# WE 34:0

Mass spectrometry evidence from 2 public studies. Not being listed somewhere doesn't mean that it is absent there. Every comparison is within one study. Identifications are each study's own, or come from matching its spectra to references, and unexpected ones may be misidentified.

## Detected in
- cultured cells (Euglena gracilis); 1 study
- hot spring microbial mat (microbial community); 1 study

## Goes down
- 24 h hypoxia vs aerated, wild-type Z strain after 2 days of culture — cells of Euglena gracilis — 5x (n=3)
- 4 h hypoxia vs aerated, wild-type Z strain after 4 days of culture — cells of Euglena gracilis — 38x (n=3)
- 24 h hypoxia vs aerated, wild-type Z strain after 4 days of culture — cells of Euglena gracilis — 60x (n=3)
- 24 h hypoxia vs aerated, bleached SM-ZK strain after 2 days of culture — cells of Euglena gracilis — 7.4x (n=3)